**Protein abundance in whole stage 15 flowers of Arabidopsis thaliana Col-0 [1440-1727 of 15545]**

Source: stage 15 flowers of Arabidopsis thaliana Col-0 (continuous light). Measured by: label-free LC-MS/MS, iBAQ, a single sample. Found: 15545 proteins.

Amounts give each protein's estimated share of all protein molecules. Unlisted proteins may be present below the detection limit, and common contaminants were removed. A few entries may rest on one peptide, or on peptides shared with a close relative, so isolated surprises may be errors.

Gene	Description	Share (%)
PSBT	Photosystem II 5 kDa protein, chloroplastic	0.014
RPL36AA	Large ribosomal subunit protein eL42z/eL42y	0.014
PME67	Probable pectinesterase 67	0.014
GRF9	14-3-3-like protein GF14 mu	0.014
ABCF1	ABC transporter F family member 1	0.014
At3g15260	Probable protein phosphatase 2C 39	0.014
AATP1	ADP,ATP carrier protein 1, chloroplastic	0.014
At1g06260	Cysteine proteinases superfamily protein	0.014
LACS6	Long chain acyl-CoA synthetase 6, peroxisomal	0.014
MSR4	Peptide methionine sulfoxide reductase A4, chloroplastic	0.014
TIF3H1	Eukaryotic translation initiation factor 3 subunit H	0.014
NUCL1	Nucleolin 1	0.014
PHOS32	Universal stress protein PHOS32	0.014
DXR	1-deoxy-D-xylulose 5-phosphate reductoisomerase, chloroplastic	0.014
MPPalpha2	Probable mitochondrial-processing peptidase subunit alpha-2, chloroplastic/mitochondrial	0.014
UBP14	Ubiquitin carboxyl-terminal hydrolase 14	0.014
RFNR1	Ferredoxin--NADP reductase, root isozyme 1, chloroplastic	0.014
RPP1A	Large ribosomal subunit protein P1w	0.014
DDI1	Protein DNA-DAMAGE INDUCIBLE 1	0.014
HEXO1	Beta-hexosaminidase 1	0.014
At4g18030	Probable methyltransferase PMT14	0.014
At5g04830	(thale cress) hypothetical protein	0.014
BXL7	Probable beta-D-xylosidase 7	0.014
UCH3	Ubiquitin carboxyl-terminal hydrolase 3	0.014
CYP22	Peptidyl-prolyl cis-trans isomerase CYP22	0.014
OOP	Organellar oligopeptidase A, chloroplastic/mitochondrial	0.014
At2g44050	6,7-dimethyl-8-ribityllumazine synthase, chloroplastic	0.014
JMJ30	Lysine-specific demethylase JMJ30	0.014
CP29A	29 kDa ribonucleoprotein, chloroplastic	0.014
At1g49750	At1g49750	0.014
CLO	110 kDa U5 small nuclear ribonucleoprotein component CLO	0.014
AGO1	Protein argonaute 1	0.014
CRRSP48		0.014
APXS	L-ascorbate peroxidase S, chloroplastic/mitochondrial	0.014
FAX3	Protein FATTY ACID EXPORT 3, chloroplastic	0.014
EIF2B	Eukaryotic translation initiation factor 2 subunit beta	0.014
RALFL17	Protein RALF-like 17	0.014
At4g29120	Probable 3-hydroxyisobutyrate dehydrogenase-like 1, mitochondrial	0.014
At4g12890	At4g12890	0.014
LSM3B	Sm-like protein LSM3B	0.014
RPN5A	26S proteasome non-ATPase regulatory subunit 12 homolog A	0.014
AIP1-2	Actin-interacting protein 1-2	0.014
At2g40290	Eukaryotic translation initiation factor 2 subunit alpha homolog	0.014
DHS1	Phospho-2-dehydro-3-deoxyheptonate aldolase 1, chloroplastic	0.013
RS41	Serine/arginine-rich splicing factor RS41	0.013
OSCA3.1	Hyperosmolality-gated Ca2+ permeable channel 3.1	0.013
At5g11420	BIIDXI-like protein At5g11420	0.013
UXS1	UDP-glucuronic acid decarboxylase 1	0.013
RPP1B	Large ribosomal subunit protein P1z	0.013
rps15	Small ribosomal subunit protein uS15c	0.013
At1g32220	Uncharacterized protein At1g32220, chloroplastic	0.013
PLC2	Phosphoinositide phospholipase C 2	0.013
JAL22	Jacalin-related lectin 22	0.013
TMN7	Transmembrane 9 superfamily member 7	0.013
GPX1	Phospholipid hydroperoxide glutathione peroxidase 1, chloroplastic	0.013
AGAL3	Alpha-galactosidase 3	0.013
NLP3	Omega-amidase, chloroplastic	0.013
PDIL5-2	Protein disulfide-isomerase 5-2	0.013
NHL3	NDR1/HIN1-like protein 3	0.013
At5g66590	(thale cress) hypothetical protein	0.013
DCD	Bifunctional D-cysteine desulfhydrase/1-aminocyclopropane-1-carboxylate deaminase, mitochondrial	0.013
OEP24B	Outer envelope pore protein 24B, chloroplastic	0.013
At4g25315	Uncharacterized protein	0.013
At1g71500	Uncharacterized protein At1g71500	0.013
SPS1	Sucrose-phosphate synthase 1	0.013
At1g01800	NAD(P)-binding Rossmann-fold superfamily protein	0.013
TSA1	Tryptophan synthase alpha chain, chloroplastic	0.013
AT1G15140		0.013
GDPD5	Glycerophosphodiester phosphodiesterase GDPD5	0.013
At1g63660	GMP synthase [glutamine-hydrolyzing]	0.013
TMN3	Transmembrane 9 superfamily member 3	0.013
At3g27570	AT3g27570/MMJ24_12	0.013
GNAT8	GCN5-related N-acetyltransferase 8	0.013
At1g65150	T23K8.6	0.013
ELF5A-3	Eukaryotic translation initiation factor 5A-3	0.013
NUDT3	Nudix hydrolase 3	0.013
CYCLASE1	Cyclase-like protein 1	0.013
AT3G52230		0.013
CSE	Caffeoylshikimate esterase	0.013
CXE12	Probable carboxylesterase 12	0.013
EMB1027	Arginine--tRNA ligase, chloroplastic/mitochondrial	0.013
ACC1	Acetyl-CoA carboxylase 1	0.013
At1g71950	Inhibitor I9 domain-containing protein	0.013
At2g46540	At2g46540/F11C10.23	0.013
RPL24A	Large ribosomal subunit protein eL24z	0.013
HON5		0.013
VTE4	Tocopherol O-methyltransferase, chloroplastic	0.013
BCAT3	Branched-chain-amino-acid aminotransferase 3, chloroplastic	0.013
At5g67490	Succinate dehydrogenase assembly factor 4, mitochondrial	0.013
At2g32520	Alpha/beta-Hydrolases superfamily protein	0.013
EMB1241		0.013
At3g02200	Eukaryotic translation initiation factor 3 subunit M	0.013
ALDH2B7	Aldehyde dehydrogenase family 2 member B7, mitochondrial	0.013
STT3A	Dolichyl-diphosphooligosaccharide--protein glycosyltransferase subunit STT3A	0.013
GASA7	Gibberellin-regulated protein 7	0.013
AT5G54760		0.013
At4g37210	Tetratricopeptide SHNi-TPR domain-containing protein	0.013
YKT61	VAMP-like protein YKT61	0.013
MDAR5	Monodehydroascorbate reductase, chloroplastic/mitochondrial	0.013
ADG2	Glucose-1-phosphate adenylyltransferase large subunit 1, chloroplastic	0.013
UGD4	UDP-glucose 6-dehydrogenase 4	0.013
At2g39080	Uncharacterized protein At2g39080	0.013
AT1G51400		0.013
P5CSB	Delta-1-pyrroline-5-carboxylate synthase B	0.013
STP9	Sugar transport protein 9	0.013
AHA11	ATPase 11, plasma membrane-type	0.013
At2g45180	At2g45180	0.013
AT5G19290		0.013
CURT1A	Protein CURVATURE THYLAKOID 1A, chloroplastic	0.013
RAE1	Protein RAE1	0.013
BRR2A	DExH-box ATP-dependent RNA helicase DExH12	0.013
EMB3004	Bifunctional 3-dehydroquinate dehydratase/shikimate dehydrogenase, chloroplastic	0.013
At5g36230	ARM repeat superfamily protein	0.013
RPL19B	Large ribosomal subunit protein eL19z	0.013
HSP70-7	Heat shock 70 kDa protein 7, chloroplastic	0.013
At3g03270	(thale cress) hypothetical protein	0.013
RPL14A	Large ribosomal subunit protein eL14z	0.013
At4g39280	Phenylalanine--tRNA ligase alpha subunit, cytoplasmic	0.013
RABF1	Ras-related protein RABF1	0.013
FBA5	Fructose-bisphosphate aldolase 5, cytosolic	0.013
PFD2	Prefoldin subunit 2	0.013
PSL4	Glucosidase 2 subunit beta	0.013
At3g02730	Thioredoxin F1, chloroplastic	0.013
TPLATE	Protein TPLATE	0.013
SCPL29	Serine carboxypeptidase-like 29	0.013
At4g34215	Probable carbohydrate esterase At4g34215	0.013
AT5G25757		0.013
PEX11E	Peroxisomal membrane protein 11E	0.013
PPA5	Soluble inorganic pyrophosphatase 5	0.013
UGT71B1	UDP-glycosyltransferase 71B1	0.013
GDH1	Glutamate dehydrogenase 1	0.013
CXE8	Probable carboxylesterase 8	0.013
At4g29480	(thale cress) hypothetical protein	0.013
SSL11	Protein STRICTOSIDINE SYNTHASE-LIKE 11	0.013
PFK5	ATP-dependent 6-phosphofructokinase 5, chloroplastic	0.013
RHD3	Protein ROOT HAIR DEFECTIVE 3	0.013
ECR1	NEDD8-activating enzyme E1 catalytic subunit	0.013
PRA1B1	PRA1 family protein B1	0.012
HMGB4	High mobility group B protein 4	0.012
RPL7AA	Large ribosomal subunit protein eL8z	0.012
ABCE2	ABC transporter E family member 2	0.012
UGGT	UDP-glucose:glycoprotein glucosyltransferase	0.012
DBP	Remorin	0.012
At1g19130	RmlC-like jelly roll fold protein	0.012
At4g24330	At4g24330	0.012
ORP3C	Oxysterol-binding protein-related protein 3C	0.012
At1g21440	At1g21440	0.012
NADP-ME3	NADP-dependent malic enzyme 3	0.012
AL4	PHD finger protein ALFIN-LIKE 4	0.012
At3g11400	Eukaryotic translation initiation factor 3 subunit like protein	0.012
At4g13230	Uncharacterized protein At4g13230	0.012
NAA15	N-terminal acetyltransferase A complex auxiliary subunit NAA15	0.012
ACBP4	Acyl-CoA-binding domain-containing protein 4	0.012
CLPB3	Chaperone protein ClpB3, chloroplastic	0.012
At1g24050	At1g24050/T23E23_11	0.012
TUBB1	Tubulin beta-1 chain	0.012
SMT1	Cycloartenol-C-24-methyltransferase	0.012
TUBB9	Tubulin beta-9 chain	0.012
AT1G74910		0.012
TWN2	Valine--tRNA ligase, mitochondrial 1	0.012
At5g62930	GDSL esterase/lipase At5g62930	0.012
At1g52510	(thale cress) hypothetical protein	0.012
RPS15AD	Small ribosomal subunit protein uS8x	0.012
AT5G44020		0.012
At5g65750	2-oxoglutarate dehydrogenase, E1 component	0.012
CAD5	Cinnamyl alcohol dehydrogenase 5	0.012
SHM2	Serine hydroxymethyltransferase 2, mitochondrial	0.012
rps8	Small ribosomal subunit protein uS8c	0.012
PTAC16	Protein PLASTID TRANSCRIPTIONALLY ACTIVE 16, chloroplastic	0.012
BGAL10	Beta-galactosidase 10	0.012
At3g61200	Thioesterase domain-containing protein	0.012
CLPP4	ATP-dependent Clp protease proteolytic subunit 4, chloroplastic	0.012
SOX	Sulfite oxidase	0.012
G6PD6	Glucose-6-phosphate 1-dehydrogenase 6, cytoplasmic	0.012
RD21C	Probable cysteine protease RD21C	0.012
TPS7	Probable alpha,alpha-trehalose-phosphate synthase [UDP-forming] 7	0.012
NDPK2	Nucleoside diphosphate kinase II, chloroplastic	0.012
PYD3	Beta-ureidopropionase	0.012
AKR4C8	Aldo-keto reductase family 4 member C8	0.012
STR2	Thiosulfate/3-mercaptopyruvate sulfurtransferase 2	0.012
At1g12230	transaldolase	0.012
At3g56460	Enoyl reductase (ER) domain-containing protein	0.012
At3g53970	Probable proteasome inhibitor	0.012
CRWN1	Protein CROWDED NUCLEI 1	0.012
At1g52730	Serine-threonine kinase receptor-associated protein	0.012
AT5G63620		0.012
MOS11	Protein MODIFIER OF SNC1 11	0.012
RD19C	Probable cysteine protease RD19C	0.012
At5g57330	glucose-6-phosphate 1-epimerase	0.012
GRF12	14-3-3-like protein GF14 iota	0.012
GDPDL5	Glycerophosphodiester phosphodiesterase GDPDL5	0.012
UREG	Urease accessory protein G	0.012
RPS12A	Small ribosomal subunit protein eS12z	0.012
SGT1B	Protein SGT1 homolog B	0.012
PATL3	Patellin-3	0.012
CP33	RNA-binding protein CP33, chloroplastic	0.012
At1g63060	Uncharacterized protein	0.012
At1g61730	Probable transcription factor At1g61730	0.012
At2g26230	Uricase	0.012
At3g26720	Alpha-mannosidase At3g26720	0.012
THF1	Protein THYLAKOID FORMATION 1, chloroplastic	0.012
At1g11360	UspA domain-containing protein	0.012
PGM	Phosphoglycerate mutase-like protein	0.012
PGRL1A	PGR5-like protein 1A, chloroplastic	0.012
At5g58490	NAD-dependent epimerase/dehydratase domain-containing protein	0.012
DRP1E	Phragmoplastin DRP1E	0.012
At3g07320	glucan endo-1,3-beta-D-glucosidase	0.012
At1g16350	Inosine-5'-monophosphate dehydrogenase 2	0.012
BS	Alpha-barbatene synthase	0.012
FMT	Clustered mitochondria protein	0.012
SPDSYN2	Spermidine synthase 2	0.012
PFK3	ATP-dependent 6-phosphofructokinase 3	0.012
Mge2	GrpE protein homolog 2, mitochondrial	0.012
DHAR3	Glutathione S-transferase DHAR3, chloroplastic	0.012
At2g03980	GDSL esterase/lipase At2g03980	0.012
At4g21580	Enoyl reductase (ER) domain-containing protein	0.012
At2g21390	Coatomer subunit alpha-2	0.012
RNU1	U1 small nuclear ribonucleoprotein 70 kDa	0.012
DIR1	Putative lipid-transfer protein DIR1	0.012
KDSB	3-deoxy-manno-octulosonate cytidylyltransferase, mitochondrial	0.012
At2g32240	At2g32240/F22D22.1	0.012
clpP1	Chloroplastic ATP-dependent Clp protease proteolytic subunit 1	0.012
TIG	Trigger factor-like protein TIG, Chloroplastic	0.012
THI2.1	Thionin-2.1	0.012
rps14	Small ribosomal subunit protein uS14c	0.012
GASA4	Gibberellin-regulated protein 4	0.012
RPS15C	Small ribosomal subunit protein uS19y	0.012
At1g09870	Multiple inositol polyphosphate phosphatase 1	0.012
At5g38830	Cysteine--tRNA ligase 2, cytoplasmic	0.012
PRP19A	Pre-mRNA-processing factor 19 homolog 1	0.012
HISN4	Imidazole glycerol phosphate synthase hisHF, chloroplastic	0.012
HEXO3	Beta-hexosaminidase 3	0.012
RPS26C	Small ribosomal subunit protein eS26x	0.012
TSB2	Tryptophan synthase beta chain 2, chloroplastic	0.011
AT3G10460		0.011
BCA5	Beta carbonic anhydrase 5, chloroplastic	0.011
NRPB3	DNA-directed RNA polymerases II, IV and V subunit 3	0.011
NAGK	Acetylglutamate kinase, chloroplastic	0.011
CLB	Calcium-dependent lipid-binding protein	0.011
At4g05400	At4g05400	0.011
At4g32940	Vacuolar-processing enzyme gamma-isozyme	0.011
At3g08740	Elongation factor P (EF-P) family protein	0.011
RBG3	Glycine-rich RNA-binding protein 3, mitochondrial	0.011
At3g18410	NADH dehydrogenase [ubiquinone] 1 beta subcomplex subunit 10-B	0.011
PYR1	Abscisic acid receptor PYR1	0.011
GDPDL6	Glycerophosphodiester phosphodiesterase GDPDL6	0.011
VAMP711	Vesicle-associated membrane protein 711	0.011
TOM40-1	Mitochondrial import receptor subunit TOM40-1	0.011
RER4	Protein RETICULATA-RELATED 4, chloroplastic	0.011
FLA3	Fasciclin-like arabinogalactan protein 3	0.011
At1g69460	Transmembrane emp24 domain-containing protein p24delta10	0.011
HDT1	Histone deacetylase HDT1	0.011
RH3	DEAD-box ATP-dependent RNA helicase 3, chloroplastic	0.011
At1g65820	Glutathione S-transferase 3, mitochondrial	0.011
At3g25290	Cytochrome b561 and DOMON domain-containing protein At3g25290	0.011
AKR4C10	Aldo-keto reductase family 4 member C10	0.011
UCRY	Cytochrome b-c1 complex subunit 10, mitochondrial	0.011
At5g21105	L-ascorbate oxidase	0.011
RPN7	26S proteasome non-ATPase regulatory subunit 6 homolog	0.011
CBBY	CBBY-like protein	0.011
At5g27430	Signal peptidase complex subunit 3B	0.011
OXP1	5-oxoprolinase 1	0.011
PHB6	Prohibitin-6, mitochondrial	0.011
PP2AA2	Serine/threonine-protein phosphatase 2A 65 kDa regulatory subunit A beta isoform	0.011
At3g18860	Transducin family protein / WD-40 repeat family protein	0.011
CPRD49	GDSL esterase/lipase CPRD49	0.011
At4g02530	Thylakoid lumenal 16.5 kDa protein, chloroplastic	0.011
GRF5	14-3-3-like protein GF14 upsilon	0.011
MIC60	MICOS complex subunit MIC60, mitochondrial	0.011
SCL30A	Serine/arginine-rich SC35-like splicing factor SCL30A	0.011
GSA1	Glutamate-1-semialdehyde 2,1-aminomutase 1, chloroplastic	0.011
SCPL26	Serine carboxypeptidase-like 26	0.011
ASNAP2	Alpha-soluble NSF attachment protein 2	0.011
PCBER1	Phenylcoumaran benzylic ether reductase 1	0.011
PHB1	Prohibitin-1, mitochondrial	0.011
TSB1	Tryptophan synthase beta chain 1, chloroplastic	0.011
At1g22410	Phospho-2-dehydro-3-deoxyheptonate aldolase	0.011
AT4G14420		0.011
PROC1	Pyrroline-5-carboxylate reductase	0.011
rps5	Small ribosomal subunit protein uS5c	0.011
VTC4	Inositol-phosphate phosphatase	0.011
CFIS2	Pre-mRNA cleavage factor Im 25 kDa subunit 2	0.011
ISS1	Aromatic aminotransferase ISS1	0.011
PDC2	Pyruvate decarboxylase 2	0.011
UBC13	Ubiquitin-conjugating enzyme E2 13	0.011
At2g24420	AT2G24420 protein	0.011
HISN1B	ATP phosphoribosyltransferase 2, chloroplastic	0.011
LAP2	Leucine aminopeptidase 2, chloroplastic	0.011